Title: Adipic acid

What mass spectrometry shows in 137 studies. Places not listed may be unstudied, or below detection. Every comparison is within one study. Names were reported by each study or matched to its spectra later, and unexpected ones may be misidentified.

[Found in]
- feces (Homo sapiens) — 22 studies
- blood plasma (Homo sapiens) — 13 studies
- feces (Mus musculus) — 13 studies
- blood serum (Homo sapiens) — 11 studies
- blood serum (Mus musculus) — 8 studies
- urine (Homo sapiens) — 6 studies
- liver (Mus musculus) — 4 studies
- rumen fluid (Bos taurus) — 3 studies
- cecal contents (Gallus gallus) — 3 studies
- blood plasma (Mus musculus) — 3 studies
- cecal contents (Mus musculus) — 3 studies
- feces (Rattus norvegicus) — 3 studies
- blood serum (Rattus norvegicus) — 3 studies
- blood serum (Bos taurus) — 2 studies
- head (Drosophila melanogaster) — 2 studies
- blood serum (Sus scrofa) — 2 studies
- blood plasma (Sus scrofa) — 2 studies
- feces (Bos taurus) — 1 study
- rectal contents (Bos taurus) — 1 study
- rectal contents (Capra hircus) — 1 study
- rumen fluid (Capra hircus) — 1 study
- blood serum (Capra hircus) — 1 study
- feces (Cervus elaphus) — 1 study
- whole body (Drosophila melanogaster) — 1 study
- feces (Felis catus) — 1 study
- intestinal contents (Gallus gallus) — 1 study
- feces (Gallus gallus) — 1 study
- HEK293 cells (Homo sapiens) — 1 study
- HCCLM3 cells (Homo sapiens) — 1 study
- carotid atherosclerotic plaque (Homo sapiens) — 1 study
- H1792 cells (Homo sapiens) — 1 study
- breast milk (Homo sapiens) — 1 study
- saliva (Homo sapiens) — 1 study
- MCF-7 cells (Homo sapiens) — 1 study
- MDA-MB-231 cells (Homo sapiens) — 1 study
- pancreas (Homo sapiens) — 1 study
- beer residue (Hordeum vulgare with Triticum dicoccon) — 1 study
- feces (Manis javanica with Manis pentadactyla) — 1 study
- hepatocellular carcinoma (Mus musculus) — 1 study
- gastrocnemius muscle (Mus musculus) — 1 study
- kidney (Mus musculus) — 1 study
- colon contents (Mus musculus) — 1 study
- placenta (Mus musculus) — 1 study
- fetal serum (Mus musculus) — 1 study
- embryonic fibroblasts (Mus musculus) — 1 study
- longissimus dorsi muscle (Oryctolagus cuniculus) — 1 study
- grain (Oryza sativa) — 1 study
- blood serum (Ovis aries) — 1 study
- phloem (Populus tremula) — 1 study
- cambium (Populus tremula) — 1 study
- expanding xylem (Populus tremula) — 1 study
- mature xylem (Populus tremula) — 1 study
- cecal content (Rattus norvegicus) — 1 study
- urine (Rattus norvegicus) — 1 study
- blood plasma (Rattus norvegicus) — 1 study
- cultured cells (Staphylococcus aureus) — 1 study
- cecal content (Sus scrofa) — 1 study
- cervix (Sus scrofa) — 1 study
- jejunal contents (Sus scrofa) — 1 study
- feces (Taeniopygia guttata) — 1 study
- leaf (Vitis vinifera) — 1 study
- grassland soil (microbial community) — 1 study
- rhizosphere soil (microbial community with Salix matsudana) — 1 study
- compost (microbial community with Agaricus bisporus) — 1 study
- supragingival dental plaque (microbial community with Homo sapiens) — 1 study

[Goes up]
- esca scorched leaves vs healthy vines [leaves of field-grown Vitis vinifera 'Malvasia Fina' vines]: 1.7-fold (n=6)
- esca scorched vs chlorotic leaves [leaves of field-grown Vitis vinifera 'Malvasia Fina' vines]: 1.7-fold (n=6)
- intermittent fasting vs control [liver tissue of mice with MAFLD-associated hepatocellular carcinoma]: 6.9-fold (n=5)
- high-fat diet vs standard diet, wild type [liver of adult male C57BL/6J mice]: 2.1-fold (n=5)

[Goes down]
- transplant recipients without GvHD (day 90) vs healthy sibling donors [EDTA blood plasma of adults]: 1.9-fold (n=31)
- human serum vs RPMI medium [Staphylococcus aureus strain BPH2900 cells]: 1.5-fold (n=6)
- oncolytic VSVΔ51 injection vs PBS [feces of female mice]: 3.6-fold (n=4)
- inflammatory bowel disease vs healthy controls [human feces]: 1.6-fold (n=43)